His-Trp

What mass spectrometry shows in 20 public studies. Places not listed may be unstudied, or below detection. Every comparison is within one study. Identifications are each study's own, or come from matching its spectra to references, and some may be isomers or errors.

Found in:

feces (Homo sapiens): 3 studies
intestinal contents (Larimichthys crocea): 2 studies
feces (Mus musculus): 2 studies
jejunum (Bos grunniens): 1 study
jejunum (Bos grunniens with Escherichia coli): 1 study
jejunum (Bos grunniens with Escherichia coli with Pediococcus pentosaceus): 1 study
seed (Chenopodium album): 1 study
seed (Chenopodium formosanum): 1 study
seed (Chenopodium quinoa): 1 study
hindgut (Cyprinus carpio): 1 study
hindgut (Cyprinus carpio with Aeromonas hydrophila): 1 study
cecum (Gallus gallus): 1 study
jejunal contents (Gallus gallus): 1 study
blood serum (Homo sapiens): 1 study
blood plasma (Homo sapiens): 1 study
intestinal contents (Micropterus salmoides): 1 study
tumor-associated macrophages (Mus musculus): 1 study
intestine (Mus musculus): 1 study
intestinal contents (Mus musculus): 1 study
intestinal contents (Mus musculus with Escherichia coli): 1 study
colon contents (Mus musculus): 1 study

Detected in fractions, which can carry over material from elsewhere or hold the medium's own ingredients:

cell suspension culture, soluble fraction (Arabidopsis thaliana): 1 study

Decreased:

stool of human infants vs stool of postpartum mothers | infants vs their mothers, 3 months postpartum | 2.7-fold (n=41)
intestinal contents of largemouth bass (Micropterus salmoides) | high-fat diet vs control diet | 2.1-fold (n=6)